**PC O-34:2**

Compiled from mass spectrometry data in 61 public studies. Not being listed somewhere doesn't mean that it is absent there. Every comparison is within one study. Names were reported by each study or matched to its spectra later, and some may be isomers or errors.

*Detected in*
  blood serum (Homo sapiens) | 8 studies
  blood plasma (Homo sapiens) | 6 studies
  liver (Mus musculus) | 4 studies
  heart (Mus musculus) | 4 studies
  blood plasma (Macaca mulatta with Plasmodium knowlesi) | 2 studies
  lung (Canis lupus familiaris) | 1 study
  lung (Canis lupus familiaris with Toxocara canis) | 1 study
  peripheral blood mononuclear cells (Homo sapiens) | 1 study
  Huh7 cells (Homo sapiens) | 1 study
  iPSC-derived neural cells (Homo sapiens) | 1 study
  skeletal muscle (Homo sapiens) | 1 study
  iPSC-derived brain organoids (Homo sapiens) | 1 study
  heart left ventricle (Homo sapiens) | 1 study
  neuroblastoma PDX-derived organoid cells (Homo sapiens) | 1 study
  HCT116 cells (Homo sapiens) | 1 study
  DLD-1 cells (Homo sapiens) | 1 study
  breast milk (Homo sapiens) | 1 study
  colorectal cancer organoids (Homo sapiens) | 1 study
  HEK293 cells (Homo sapiens) | 1 study
  esophageal squamous cell carcinoma cells (Homo sapiens) | 1 study
  OVCAR-8 cells (Homo sapiens) | 1 study
  corpus callosum (Homo sapiens) | 1 study
  monocyte-derived macrophages (Homo sapiens with Mycobacterium tuberculosis) | 1 study
  blood plasma (Macaca fascicularis with Plasmodium knowlesi) | 1 study
  bone marrow plasma (Macaca fascicularis with Plasmodium knowlesi) | 1 study
  blood plasma (Macaca mulatta with Plasmodium coatneyi) | 1 study
  bone marrow plasma (Macaca mulatta with Plasmodium knowlesi) | 1 study
  cecal contents (Mus musculus) | 1 study
  gastrocnemius muscle (Mus musculus) | 1 study
  spleen B cells (Mus musculus) | 1 study
  C2C12 cells (Mus musculus) | 1 study
  subcutaneous adipose tissue (Mus musculus) | 1 study
  brain (Mus musculus) | 1 study
  inner ear (Mus musculus) | 1 study
  CD8-positive T cells (Mus musculus) | 1 study
  brown adipose tissue (Mus musculus) | 1 study
  blood plasma (Mus musculus) | 1 study
  testis (Mus musculus) | 1 study
  cerebral cortex (Mus musculus) | 1 study
  colon contents (Mus musculus) | 1 study
  colon contents (Mus musculus with Trichinella spiralis) | 1 study
  alveolar macrophages (Mus musculus) | 1 study
  ovary (Mytilus edulis) | 1 study
  testis (Mytilus edulis) | 1 study
  blood plasma (Rattus norvegicus) | 1 study

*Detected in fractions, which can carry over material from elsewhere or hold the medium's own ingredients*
  bone marrow, blood plasma (Macaca mulatta with Plasmodium knowlesi) | 1 study
  BV-2 cells, culture medium (Mus musculus) | 1 study
  SK-N-SH cells, virions (Tick-borne encephalitis virus with Homo sapiens) | 1 study

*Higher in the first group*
  splenic CD8+ T cells from 8-week-old C57BL/6J mice, cultured in vitro | 48 h activation vs naive (0 h) | 2× (n=3)
  splenic CD8+ T cells from 8-week-old C57BL/6J mice, cultured in vitro | 96 h after activation vs naive (0 h) | 3.2× (n=3)
  heart tissue of C57BL/6J mice | four weeks of swimming exercise vs sedentary | 3.1× (n=5)
  liver of mice | methionine-choline deficient diet vs control diet | 1.7× (n=6)

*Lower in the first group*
  EDTA blood plasma of adults | acute COVID-19 (at hospital admission) vs healthy controls | 1.6× (n=28)
  serum of hospitalized COVID-19 patients | moderate vs mild COVID-19 | 1.6× (n=16)
  interscapular brown adipose tissue of mice | high-MUFA diet vs low-fat diet, both under cold exposure with calorie restriction | 1.6× (n=5)
  splenic CD8+ T cells from 8-week-old C57BL/6J mice, cultured in vitro | 24 h activation vs naive (0 h) | 1.6× (n=3)
  abdominal subcutaneous adipose tissue of C57BL/6J mice | high-fat diet vs normal diet, both with vehicle | 3.2× (n=6)